== Metabolites and lipids detected in clinical Pseudomonas aeruginosa colonies by rapid evaporative ionisation mass spectrometry ==

Clinical isolates of Pseudomonas aeruginosa, from cystic fibrosis sputum and cough swabs, bronchiectasis and a range of non-respiratory infections, were grown for a day on Columbia blood agar. Colony biomass was then vaporised directly from the plate with electrosurgical forceps, and the vapour was analysed in negative ion mode without any extraction. Identities were assigned by tandem mass spectrometry. P. aeruginosa uses 2-alkyl-4-quinolones as quorum-sensing signals and secretes rhamnolipid surfactants as virulence factors.

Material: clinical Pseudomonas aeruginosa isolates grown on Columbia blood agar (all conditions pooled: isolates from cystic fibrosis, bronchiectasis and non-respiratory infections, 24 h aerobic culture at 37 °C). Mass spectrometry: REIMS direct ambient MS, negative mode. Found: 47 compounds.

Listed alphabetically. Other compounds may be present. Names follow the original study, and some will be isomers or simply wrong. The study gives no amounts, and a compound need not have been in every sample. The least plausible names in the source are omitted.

2-Heptyl-4-quinolone; C11:db-UHQ; C11:db-UQNO; C7:db-HHQ; C7:db-HQNO; C9:db-NHQ; C9:db-NQNO; HQNO; LPG 18:1; NHQ; NQNO; PA 16:0_18:1; PA 16:0_19:1; PA 16:1_18:1; PC 16:0_18:1; PE 16:0_16:0; PE 16:0_16:1; PE 16:0_18:1; PE 16:0_19:1; PE 16:1_16:1; PE 16:1_18:1; PE 17:1_18:1; PE 18:1_18:1; PG 16:0_16:1; PG 16:0_18:1; PG 16:0_19:0; PG 16:0_19:1; PG 16:1_18:1; PG 17:1_18:1.
PG 18:1_18:1; Rha-C10; Rha-C10-C10; Rha-C10-C10-CH3; Rha-C10-C12; Rha-C10-C12:1; Rha-C10-C14; Rha-C12; Rha-C12-C12; Rha-Rha-C10; Rha-Rha-C10-C10; Rha-Rha-C10-C10-CH3; Rha-Rha-C10-C12; Rha-Rha-C10-C12:1; Rha-Rha-C12; Rha-Rha-C12-C12; UHQ; UQNO.

The names fall into three families typical of this bacterium. The first is 2-alkyl-4-quinolones such as HHQ, NHQ and UHQ, with their N-oxides (HQNO, NQNO, UQNO) and unsaturated-chain variants. The others are mono- and di-rhamnolipids with C10 to C14 hydroxy-fatty-acid tails, and membrane phospholipids dominated by phosphatidylethanolamine and phosphatidylglycerol, several carrying 17- or 19-carbon chains consistent with cyclopropane fatty acids. Because the biomass was taken straight from blood agar, some lipids, particularly phosphatidylcholine, could partly come from the medium.